Title: Metabolites detected in zebra finch stool by reverse-phase LC-MS in negative ion mode

Stool was collected from adult male zebra finches. Half of the birds received an oral cocktail of ampicillin, vancomycin, neomycin, metronidazole and the antifungal amphotericin B in sucrose solution twice daily for 14 days, and the rest received sucrose alone. The antibiotics were given to deplete the gut microbiota. This list pools the compounds annotated across all birds after reverse-phase separation with negative-mode detection.

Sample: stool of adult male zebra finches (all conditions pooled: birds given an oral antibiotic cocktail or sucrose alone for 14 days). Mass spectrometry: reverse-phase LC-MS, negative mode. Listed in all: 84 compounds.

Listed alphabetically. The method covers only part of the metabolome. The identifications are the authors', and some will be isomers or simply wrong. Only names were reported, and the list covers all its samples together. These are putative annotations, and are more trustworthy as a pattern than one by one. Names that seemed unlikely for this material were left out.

• 16-Hydroxyhexadecanoic acid
• 2-Isopropylmalic acid
• 2-Methylguanosine
• 2-Oxoadipic acid
• 3,4-Dihydroxyphenylacetic acid
• 3-Dehydroshikimic acid
• 3-Hydroxy-3-methylglutaric acid
• 3-Hydroxyanthranilic acid
• 3-Hydroxycinnamic acid
• 3-Hydroxyphenylacetic acid
• 4-Hydroxybenzaldehyde
• 4-Hydroxybenzoic acid
• 4-Methylcatechol
• 4-Pyridoxic acid
• 5-Hydroxyindoleacetic acid
• Adipic acid
• Allantoin
• Arabitol
• Aspartic acid
• Caffeic acid
• cAMP
• cGMP
• Cholic acid
• Citramalic acid
• Citric acid
• Creatine
• Cystathionine
• Cysteinesulfinic acid
• Cytidine
• Deoxycytidine
• Deoxyuridine
• Ethylmalonic acid
• Ferulic acid
• Galactitol
• Gluconic acid
• Gluconolactone
• Glucosamine 6-phosphate
• Glucose 1-phosphate
• Glucuronic acid
• Glucuronolactone
• Glutamic acid
• Glycerol 3-phosphate
• Guanosine
• Inosine
• Kynurenic acid
• Lactic acid
• Malic acid
• Mevalonic acid
• N-Acetylalanine
• N-Acetylaminohexanoic acid
• N-Acetylglucosamine
• N-Acetylglutamic acid
• N-Acetylmethionine
• N-Acetylneuraminic acid
• N-Acetylphenylalanine
• N-Acetyltryptophan
• N-Acetyltyrosine
• N2-Acetyllysine
• N4-Acetylcytidine
• NMN
• Ophthalmic acid
• Pantothenic acid
• Phenyllactic acid
• Pseudouridine
• Pyroglutamic acid
• Quinic acid
• Quinolinic acid
• Raffinose
• Rhamnose
• Riboflavin
• Shikimic acid
• Stachyose
• Succinic acid
• Syringic acid
• Taurine
• Thymidine
• trans-Aconitic acid
• Tyrosine
• Uridine
• Urocanic acid
• Vanillylmandelic acid
• Xanthosine
• Xanthurenic acid
• Xylose

Many of the names are plant-derived organic acids and sugars, including the phenolic caffeic, ferulic and syringic acids, quinic and shikimic acids, and the oligosaccharides raffinose and stachyose, which fits a seed-based diet. Microbial and host tryptophan catabolites also appear, such as kynurenic, xanthurenic, quinolinic and 3-hydroxyanthranilic acids. Bird droppings combine feces with urinary excretion, so some compounds may come from urine.